**Brain triacylglycerols five days after transient middle cerebral artery occlusion in mice**

Adult male mice underwent transient occlusion of the middle cerebral artery, a model of ischemic stroke followed by reperfusion, or a sham operation; stroke mice also received control liposomes as the vehicle for a monocyte-depletion experiment. Five days later the mice were perfused with saline and the ischemic hemisphere, or the matching hemisphere of sham mice, was collected. Triacylglycerols were measured by liquid chromatography and mass spectrometry in positive ion mode.

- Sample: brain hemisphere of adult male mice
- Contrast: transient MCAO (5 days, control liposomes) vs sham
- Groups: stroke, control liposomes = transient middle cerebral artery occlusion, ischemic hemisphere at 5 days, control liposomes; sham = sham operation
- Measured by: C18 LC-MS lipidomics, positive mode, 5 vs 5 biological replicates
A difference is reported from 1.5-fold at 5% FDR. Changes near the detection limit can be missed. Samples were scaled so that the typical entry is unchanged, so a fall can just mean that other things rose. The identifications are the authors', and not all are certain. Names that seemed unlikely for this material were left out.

Of 64 compounds compared, 12 were higher and none lower in “stroke, control liposomes” than in “sham”.

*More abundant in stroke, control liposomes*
TG 17:0_18:1_22:6: 6.9-fold, 5/5 agree; TG 18:0_20:4_22:4: 4.7-fold, 5/5 agree; TG 18:0_22:6_22:6: 4.1-fold, 5/5 agree; TG 18:1_22:6_22:6: 2.9-fold, 5/5 agree; TG 18:0_18:0_22:6: 2.5-fold, 5/5 agree; TG 18:0_18:1_22:6: 2.5-fold, 5/5 agree; TG 18:1_18:1_22:6: 2.3-fold, 5/5 agree; TG 16:0_22:4_22:6: 2.1-fold, 5/5 agree; TG 18:0_18:1_20:4: 1.9-fold, 5/5 agree; TG 14:0_16:0_22:6: 1.9-fold, 5/5 agree; TG 16:0_18:2_22:6: 1.8-fold, 5/5 agree; TG 16:0_22:6_22:6: 1.8-fold, 5/5 agree.

Every triacylglycerol that rises after stroke carries a polyunsaturated chain, most often docosahexaenoic acid (22:6), with TG 17:0_18:1_22:6 showing the largest increase. Such species can be stored in lipid droplets of phagocytes clearing membrane and myelin debris, although these data do not show which cells hold them. The sampled hemisphere includes infarcted tissue, so lesion size influences the magnitude in each animal.